**Secondary metabolites in rhizomes of Curcuma aromatica cultivar Kasturi Araku by LC-MS**

Fresh, mature rhizomes of Kasturi Araku, an Indian cultivar of wild turmeric (Curcuma aromatica), were ground under liquid nitrogen and extracted with methanol. The extract was profiled by reversed-phase liquid chromatography with quadrupole time-of-flight mass spectrometry in positive ion mode. Turmeric-type rhizomes are known for diarylheptanoids such as curcumin and for sesquiterpenoid ketones such as the turmerones.

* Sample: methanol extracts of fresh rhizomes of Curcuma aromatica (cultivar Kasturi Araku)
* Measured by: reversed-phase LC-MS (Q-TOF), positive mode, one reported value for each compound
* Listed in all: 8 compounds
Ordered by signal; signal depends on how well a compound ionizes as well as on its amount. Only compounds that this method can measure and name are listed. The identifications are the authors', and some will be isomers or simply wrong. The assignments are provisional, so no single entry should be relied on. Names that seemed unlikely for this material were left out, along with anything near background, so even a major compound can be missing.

* Demethoxycurcumin
* Bisdemethoxycurcumin
* Curcumin
* Dihydrocurcumin
* Curlone
* 7-(4-Hydroxy-3,5-dimethoxyphenyl)-1-(4-hydroxy-3-methoxyphenyl)hepta-4,6-dien-3-one
* ar-Turmerone
* 1,7-Bis(4-hydroxy-3-methoxyphenyl)-1,4,6-heptatrien-3-one

Every compound listed belongs to one of two classes typical of Curcuma rhizomes: diarylheptanoids, led by demethoxycurcumin, bisdemethoxycurcumin and curcumin, and the bisabolane sesquiterpenoid ketones curlone and ar-turmerone. Identities rest on matches to mass spectral libraries and published spectra, not on authentic standards.